**Lipids of Arabidopsis thaliana arr1 arr10 arr12 triple-mutant seedlings compared with Col-0, without salt**

ARR1, ARR10 and ARR12 are type-B response regulators. These transcription factors carry out most of the transcriptional response to cytokinin, and their triple mutant is almost fully defective in cytokinin signalling. Whole mutant and Col-0 seedlings were grown for 10 days, transferred to half-strength MS agar without NaCl for 24 h, and analysed by positive-mode reverse-phase LC-MS lipidomics.

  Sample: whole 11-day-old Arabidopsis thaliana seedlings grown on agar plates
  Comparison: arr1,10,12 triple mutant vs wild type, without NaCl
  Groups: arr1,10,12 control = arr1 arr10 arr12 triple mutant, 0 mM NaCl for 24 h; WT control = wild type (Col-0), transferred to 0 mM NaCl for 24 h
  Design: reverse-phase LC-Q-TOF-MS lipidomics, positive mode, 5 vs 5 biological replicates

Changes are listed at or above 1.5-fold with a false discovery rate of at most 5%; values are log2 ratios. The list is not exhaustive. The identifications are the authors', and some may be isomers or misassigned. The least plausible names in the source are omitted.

Of 116 compounds tested, 19 were higher and 3 lower in “arr1,10,12 control” than in “WT control”.

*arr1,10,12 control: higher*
  TG 56:4 | +5.1, 4/4 agree
  TG 56:3 | +3.9, 5/5 agree
  TG 56:5 | +3.6, 4/4 agree
  TG 50:3 | +2.0, 5/5 agree
  TG 56:6 | +1.8, 5/5 agree
  TG 52:7 | +1.5, 5/5 agree
  TG 52:6 | +1.5, 5/5 agree
  TG 50:1 | +1.5, 3/3 agree
  TG 52:5 | +1.3, 5/5 agree
  TG 50:2 | +1.1, 5/5 agree
  TG 52:4 | +1.0, 5/5 agree
  TG 50:5 | +0.8, 5/5 agree
  SQDG 36:4 | +0.7, 5/5 agree
  alpha-Tocopherol | +0.7, 5/5 agree
  Ubiquinol-9 | +0.7, 5/5 agree
  DGDG 36:4 | +0.6, 5/5 agree
  PG 34:3 | +0.6, 5/5 agree
  SQDG 36:5 | +0.6, 5/5 agree

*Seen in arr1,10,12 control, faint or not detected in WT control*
  TG 58:4 | 5/5 replicates

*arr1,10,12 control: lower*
  PC 34:6 | -0.8, 5/5 agree
  PE 34:1 | -0.7, 5/5 agree
  MGDG 34:4 | -0.6, 5/5 agree

The clearest rises are in triacylglycerols with 56 acyl carbons, along with TG 58:4, which was detected only in the mutant. Such long TAGs are characteristic of seed storage oil, so delayed oil breakdown in the mutant seedlings may contribute. Smaller increases affect SQDG 36:4, SQDG 36:5, alpha-tocopherol and ubiquinol-9, while PC 34:6, PE 34:1 and MGDG 34:4 are lower.